Title: Metabolites detected in rabbit longissimus dorsi muscle by targeted LC-MS/MS (positive ion mode)

Loin muscle (longissimus dorsi) was collected from 70-day-old Shuxing No.1 and Yila meat rabbits kept in the same environment, and extracted in aqueous methanol. Compounds were identified by reverse-phase liquid chromatography and multiple reaction monitoring on a triple-quadrupole instrument in positive ion mode, matched against a library of standards. The page lists the compounds reported across all animals, without amounts.

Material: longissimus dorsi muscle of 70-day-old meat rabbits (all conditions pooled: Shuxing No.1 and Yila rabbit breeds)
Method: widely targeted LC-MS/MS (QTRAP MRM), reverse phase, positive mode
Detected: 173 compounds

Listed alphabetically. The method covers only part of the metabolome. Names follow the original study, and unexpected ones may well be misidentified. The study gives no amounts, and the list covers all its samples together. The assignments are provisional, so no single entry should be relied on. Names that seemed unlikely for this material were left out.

1-Methylhistamine; 3-Methylhistidine; 5'-Methylthioadenosine; Acetylglycine; Adenine; Adenosine; ADP; Ala-Asn; Ala-His; Ala-Phe; Ala-Val; Alanine; Anserine; Arg-Ala; Arg-Phe; Arginine; Asn-Asn; Asp-Ile; Asp-Phe; Asp-Tyr; Betaine; cAMP; CAR 10:0.
CAR 10:1; CAR 12:0; CAR 12:1; CAR 16:0; CAR 16:1; CAR 18:0; CAR 18:2; CAR 2:0; CAR 8:0; Carnitine; CDP-choline; Choline; Creatine; Creatinine; Cystine; Cytidine; dAMP; Dimethylarginine; Docosahexaenoic acid; Gln-Gly; Glu-Gly; Glutathione disulfide; Gly-Gln.
Gly-Glu; Gly-His; Gly-Ile; Gly-Leu; Gly-Lys; Gly-Phe; Gly-Tyr; Glycerophosphocholine; GMP; His-Pro; His-Val; Ile-Arg; Ile-Asn; Ile-Asp; Ile-Gln; Ile-Met; Ile-Ser; Ile-Thr; Isoleucine; Kynurenic acid; Leu-Arg; Leu-Asn; Leu-Asp.
Leu-Gly; Leu-Met; Leu-Phe; Leu-Thr; Leu-Val; Leucine; LPC 14:0; LPC 15:0; LPC 16:0; LPC 16:1; LPC 17:0; LPC 18:1; LPC 18:2; LPC 20:2; LPC 20:3; LPC 20:4; LPC 22:4; LPC 22:5; LPC O-16:0; LPC O-16:1; LPC O-18:1; LPE 18:2; Lys-Ile.
Lys-Pro; Lys-Ser; Lys-Val; Lysine; Met-Met; Met-Phe; Met-Thr; Met-Tyr; Methionine sulfoxide; Methylguanidine; myo-Inositol; N-Acetylarginine; N-Acetylasparagine; N-Acetylaspartic acid; N-Acetylglutamine; N-Acetylhistidine; N-Acetylmethionine; N-Acetyltyrosine; N1-Methyl-4-pyridone-3-carboxamide; N2,N2-Dimethylguanosine; N4-Acetylcytidine; N6,N6,N6-Trimethyllysine; N6-Acetyllysine.
Nicotinamide riboside; Nicotinic acid adenine dinucleotide; NMN; Ornithine; Palmitoylethanolamide; Pantetheine; Phe-Ala; Phe-Gly; Phe-Lys; Phe-Met; Phe-Ser; Phe-Val; Phenylalanine; Phosphocholine; Pro-Ala; Pro-Ile; Pro-Met; Pro-Phe; Pro-Ser; Proline; Pseudouridine; Pyroglutamic acid; Riboflavin.
S-Adenosylhomocysteine; S-Adenosylmethionine; Sarcosine; SDMA; Ser-Arg; Ser-Glu; Ser-Ile; Ser-Leu; Ser-Lys; Ser-Phe; Ser-Pro; Ser-Val; Spermidine; Sphinganine; Sphingosylphosphocholine; Succinyladenosine; Thiamine; Thr-Arg; Thr-His; Thymine; trans-4-Hydroxyproline; Tryptophan; Tyr-Glu.
Tyr-Gly; Tyr-Leu; Tyr-Pro; Tyr-Ser; Tyr-Tyr; Tyrosine; Uracil; Urea; Val-Ile; Val-Leu; Valine; Xanthosine.

Muscle-typical compounds are prominent among the detections: creatine and creatinine, the histidine dipeptide anserine, carnitine with a series of short- to long-chain acylcarnitines reflecting fatty acid oxidation, and the methylated histidine 3-methylhistidine, which comes from actin and myosin. Lysophosphatidylcholines, free amino acids and NAD-related metabolites such as NMN and nicotinamide riboside are also detected. Dipeptide sequences named here may not be resolved from their isomers by this method and should be treated as tentative.